Polar metabolites in an amphotericin B-resistant Leishmania mexicana line lacking the miltefosine transporter versus parental promastigotes

This L. mexicana M379 line was selected in culture for resistance to amphotericin B, an antileishmanial drug that binds membrane ergosterol. It has greatly reduced expression of sterol C24-methyltransferase, and it has also lost the miltefosine transporter, a phospholipid flippase, which makes it cross-resistant to miltefosine. Promastigotes of the resistant line, grown three days without drug, were compared with the parental line by HILIC LC-MS in positive ion mode.

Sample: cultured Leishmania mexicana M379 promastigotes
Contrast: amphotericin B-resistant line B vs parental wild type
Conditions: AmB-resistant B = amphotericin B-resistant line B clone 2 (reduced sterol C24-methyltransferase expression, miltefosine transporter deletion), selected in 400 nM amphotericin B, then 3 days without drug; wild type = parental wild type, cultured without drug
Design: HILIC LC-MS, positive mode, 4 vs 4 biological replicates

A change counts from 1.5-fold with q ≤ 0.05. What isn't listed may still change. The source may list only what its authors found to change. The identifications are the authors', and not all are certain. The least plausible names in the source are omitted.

Of 15 compounds compared, 4 were higher and 5 lower in “AmB-resistant B” than in “wild type”.

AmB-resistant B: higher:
N-Acetylputrescine; 3.9×
Glutamic acid; 1.7×
Glutamine; 1.6×
Threonine; 1.6×

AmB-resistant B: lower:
Proline; 2.2×
Ornithine; 1.9×
Tryptophan; 1.8×
Phenylalanine; 1.8×
S-Adenosylmethionine; 1.8×

N-acetylputrescine, a derivative of the polyamine intermediate putrescine, is higher in the resistant line. S-adenosylmethionine, ornithine and proline are lower, as are the aromatic amino acids tryptophan and phenylalanine. Because the resistant line is a clone with a long culture history, these differences cannot all be attributed to its resistance lesions.